== Small polar metabolites in fasting human whole blood, negative-ion HILIC LC-MS ==

Venous blood was drawn into heparin tubes from healthy adult volunteers at 9:00 after an overnight fast. It was quenched immediately in cold methanol and its small polar metabolites were profiled by hydrophilic-interaction chromatography with Orbitrap mass spectrometry in negative-ion mode. Whole blood combines the plasma with the red cells, which make up almost half its volume and carry their own glycolytic and nucleotide metabolites.

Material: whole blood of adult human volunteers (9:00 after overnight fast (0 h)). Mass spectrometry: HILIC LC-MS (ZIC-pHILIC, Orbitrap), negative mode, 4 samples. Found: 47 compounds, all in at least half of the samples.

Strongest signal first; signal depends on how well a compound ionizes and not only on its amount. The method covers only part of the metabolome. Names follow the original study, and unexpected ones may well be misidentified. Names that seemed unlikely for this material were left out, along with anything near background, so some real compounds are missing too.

- Diphosphoglyceric acid
- Uric acid
- 1,5-Anhydroglucitol
- Glucose
- Glutamine
- Isoleucine
- Leucine
- Taurine
- Gluconic acid
- Glutamic acid
- Glycochenodeoxycholic acid
- Valine
- UDP-glucose
- Citric acid
- Chenodeoxycholic acid
- Creatinine
- Indoxyl sulfate
- Threonine
- Lysine
- Glucose 6-phosphate
- 3-Phosphoglyceric acid
- UDP-N-acetylglucosamine
- Aspartic acid
- Malic acid
- Asparagine
- Methionine
- Proline
- Glyceric acid
- Fructose 6-phosphate
- Citramalic acid
- Ornithine
- myo-Inositol
- Serine
- Uridine
- 2-Oxoglutaric acid
- UDP-glucuronic acid
- Glycerol 2-phosphate
- 6-Phosphogluconic acid
- GDP
- UTP
- Succinic acid
- Sedoheptulose 7-phosphate
- Pentose phosphate
- N-Acetylaspartic acid
- Xanthine
- GMP
- Quinolinic acid

2,3-Diphosphoglyceric acid, the red-cell regulator of haemoglobin's oxygen affinity, gives by far the strongest signal. Its prominence reflects the large red-cell share of whole blood. Plasma solutes such as uric acid, glucose, glutamine and 1,5-anhydroglucitol follow it.